Effect of six days of water withholding on root metabolites of wild-type Arabidopsis thaliana (Col-0)

Soil-grown Arabidopsis thaliana Col-0 plants were watered to field capacity and then either kept watered or had water withheld. Roots were sampled after six days. Polar metabolites were measured by GC-TOF-MS after methoximation and silylation.

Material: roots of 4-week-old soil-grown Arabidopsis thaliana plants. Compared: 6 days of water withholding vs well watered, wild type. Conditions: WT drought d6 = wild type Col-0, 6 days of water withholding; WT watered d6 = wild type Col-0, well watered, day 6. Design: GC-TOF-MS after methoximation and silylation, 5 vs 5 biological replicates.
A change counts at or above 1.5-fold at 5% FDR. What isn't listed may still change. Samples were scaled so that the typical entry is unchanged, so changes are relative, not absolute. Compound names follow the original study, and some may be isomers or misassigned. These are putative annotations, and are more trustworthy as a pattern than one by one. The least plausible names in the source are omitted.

Of 64 compounds tested, 8 were higher and none lower in “WT drought d6” than in “WT watered d6”.

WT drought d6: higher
* Fructose  17-fold, 5/5 agree
* Raffinose  16-fold, 5/5 agree
* Proline  16-fold, 5/5 agree
* Glyceric acid  4.9-fold, 5/5 agree
* Galactose  4-fold, 5/5 agree
* Glucose  3.6-fold, 5/5 agree
* 4-Hydroxyproline  2.2-fold, 5/5 agree
* Phenylalanine  1.8-fold, 5/5 agree

Fructose (17-fold), raffinose (16-fold) and proline (about 16-fold) rise most, followed by glyceric acid, galactose and glucose. These sugars and proline are classic osmoprotectants, and the shift builds steadily over the days of withholding.